**Lipids detected in human urine supernatant by positive-mode untargeted LC-MS**

Urine was collected from patients with clear cell renal cell carcinoma, the most common kidney cancer, and from healthy controls, and the cell-free supernatant was kept. Lipids were extracted with a methyl tert-butyl ether (Matyash) method and separated by reversed-phase liquid chromatography before detection on a quadrupole time-of-flight instrument in positive ion mode. This list names the lipids found across all samples taken together, without amounts.

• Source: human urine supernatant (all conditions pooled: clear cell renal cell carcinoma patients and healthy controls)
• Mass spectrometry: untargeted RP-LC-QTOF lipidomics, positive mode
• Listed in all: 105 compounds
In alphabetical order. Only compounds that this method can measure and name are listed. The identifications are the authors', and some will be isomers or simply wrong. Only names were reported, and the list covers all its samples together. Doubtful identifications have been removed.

• CAR 10:0
• CAR 11:0
• CAR 12:0
• CAR 13:0
• CAR 14:0
• CAR 14:1
• CAR 7:0
• CAR 8:0
• Coenzyme Q10
• PC 30:0
• PC 32:0
• PC 32:1
• PC 32:2
• PC 34:1
• PC 34:2
• PC 35:1
• PC 35:2
• PC 36:0
• PC 36:1
• PC 36:2
• PC 36:3
• PC 36:4
• PC 38:2
• PC 38:3
• PC 38:4
• PC 38:5
• PC 38:6
• PE O-36:2
• PE O-36:3
• PE O-36:5
• PE O-38:5
• PE O-38:6
• PE O-38:7
• PE O-40:5
• SM 32:1;O2
• SM 33:1;O2
• SM 34:0;O2
• SM 34:1;O2
• SM 36:1;O2
• SM 36:2;O2
• SM 38:1;O2
• SM 39:1;O2
• SM 40:1;O2
• SM 40:2;O2
• SM 41:1;O2
• SM 41:2;O2
• SM 42:1;O2
• SM 42:2;O2
• SM 42:3;O2
• ST 27:1;O
• TG 36:0
• TG 38:0
• TG 40:0
• TG 40:1
• TG 42:0
• TG 42:1
• TG 42:2
• TG 44:0
• TG 44:1
• TG 44:2
• TG 46:0
• TG 46:1
• TG 46:2
• TG 46:3
• TG 47:0
• TG 47:1
• TG 47:2
• TG 48:0
• TG 48:1
• TG 48:2
• TG 48:3
• TG 49:0
• TG 49:1
• TG 49:2
• TG 50:0
• TG 50:1
• TG 50:2
• TG 50:3
• TG 50:4
• TG 51:0
• TG 51:1
• TG 51:2
• TG 51:3
• TG 52:0
• TG 52:1
• TG 52:2
• TG 52:3
• TG 52:4
• TG 53:1
• TG 53:2
• TG 53:3
• TG 54:1
• TG 54:2
• TG 54:3
• TG 54:4
• TG 54:5
• TG 54:6
• TG 55:2
• TG 55:3
• TG 56:1
• TG 56:2
• TG 56:3
• TG 56:4
• TG 58:1
• TG 58:2

Urine lipids here span medium- and long-chain acylcarnitines, phosphatidylcholines, ether-linked phosphatidylethanolamines, sphingomyelins, a broad series of triacylglycerols, a cholesterol-type sterol and coenzyme Q10. Names are given at the level of summed chain length and double bonds, so the exact fatty acyl chains and their positions are not resolved. These are annotations from an untargeted survey, not confirmed with authentic standards.